## Trifluridine-treated versus vehicle-treated human Hep-G2 cells: reversed-phase negative-mode metabolites

Hep-G2 human hepatoblastoma cells were exposed for 2 h to 1000 µM trifluridine or to the DMSO vehicle. Trifluridine is a fluorinated thymidine analogue that inhibits thymidylate synthase and is incorporated into DNA. It did not reduce viability at any tested dose, so the highest concentration was used. Cells were washed, quenched in cold water, lysed and extracted with methanol before reversed-phase LC-MS in negative ion mode.

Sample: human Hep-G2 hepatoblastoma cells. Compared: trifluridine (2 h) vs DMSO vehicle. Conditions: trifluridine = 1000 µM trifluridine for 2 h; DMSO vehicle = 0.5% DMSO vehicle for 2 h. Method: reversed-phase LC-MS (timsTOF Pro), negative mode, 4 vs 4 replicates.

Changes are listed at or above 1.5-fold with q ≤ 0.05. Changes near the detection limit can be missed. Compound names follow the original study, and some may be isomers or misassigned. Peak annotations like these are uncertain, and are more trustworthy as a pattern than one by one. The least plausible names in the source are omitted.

Of 36 compounds tested, 1 was higher and none lower in “trifluridine” than in “DMSO vehicle”.

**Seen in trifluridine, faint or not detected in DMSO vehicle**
- Trifluridine | 4/4 replicates

Trifluridine itself is detected only in treated cells, showing that it was taken up or retained after washing.